gamma-CEHC

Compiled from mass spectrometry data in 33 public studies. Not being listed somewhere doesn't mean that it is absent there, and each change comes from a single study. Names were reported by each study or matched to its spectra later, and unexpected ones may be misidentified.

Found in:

• blood plasma (Homo sapiens); 17 studies
• blood serum (Homo sapiens); 11 studies
• feces (Homo sapiens); 3 studies
• urine (Homo sapiens); 2 studies
• feces (Felis catus); 1 study
• intestinal contents (Mus musculus); 1 study
• blood serum (Mus musculus); 1 study
• blood serum (Rattus norvegicus); 1 study

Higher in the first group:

• ultra-processed diet vs unprocessed diet (2 weeks each, crossover), in fasting blood plasma of adults in an inpatient feeding trial: 2-fold (n=20)
• later responders vs non-responders to chemotherapy alone, before treatment, in blood serum of patients with non-small cell lung cancer: 1.7-fold (n=13)

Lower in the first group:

• transplant recipients without GVHD (day 90) vs healthy sibling donors, in human EDTA blood plasma from adults in HLA-identical sibling stem cell transplant pairs: 1.7-fold (n=30)
• transplant recipients at acute GVHD onset vs healthy sibling donors, in human EDTA blood plasma from adults in HLA-identical sibling stem cell transplant pairs: 2.1-fold (n=26)